Title: Intracellular metabolites of Saccharomyces cerevisiae from glucose-limited chemostats at 0.07/h

Diploid yeast strain FY1679 was grown in a glucose-limited chemostat at a dilution rate, and hence growth rate, of 0.07 per hour. Culture samples were quenched rapidly and extracted to capture the intracellular metabolites, the endometabolome, which were profiled by gas chromatography-mass spectrometry after methoximation and silylation.

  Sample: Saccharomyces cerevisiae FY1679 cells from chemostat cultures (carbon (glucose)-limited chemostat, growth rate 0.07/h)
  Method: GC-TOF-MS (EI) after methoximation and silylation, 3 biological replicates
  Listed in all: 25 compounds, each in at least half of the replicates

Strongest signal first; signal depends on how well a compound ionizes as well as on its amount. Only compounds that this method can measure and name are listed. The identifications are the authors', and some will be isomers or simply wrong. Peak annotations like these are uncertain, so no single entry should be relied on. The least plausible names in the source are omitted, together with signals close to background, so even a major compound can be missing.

rank	compound	seen_in
1	Trehalose	3/3
2	Phosphate	3/3
3	Glutamine	3/3
4	Succinic acid	3/3
5	myo-Inositol	3/3
6	Glyceric acid	2/3
7	Stearic acid	3/3
8	Fumaric acid	2/3
9	Threonine	2/3
10	Adenine	3/3
11	Mannose	3/3
12	Glucose	3/3
13	Aspartic acid	3/3
14	Isoleucine	3/3
15	Malic acid	3/3
16	Lysine	3/3
17	Glycerol	2/3
18	3-Phosphoglyceric acid	2/3
19	Cysteine	3/3
20	FA 16:1	3/3
21	Histidine	2/3
22	Carbamoylaspartic acid	3/3
23	AMP	3/3
24	Uracil	3/3
25	Cystathionine	2/3

Trehalose, the storage disaccharide that yeast accumulates under slow, nutrient-limited growth, leads the list. Several amino acids, TCA cycle acids (succinic, fumaric, malic) and glycolytic intermediates such as 3-phosphoglyceric acid were also detected.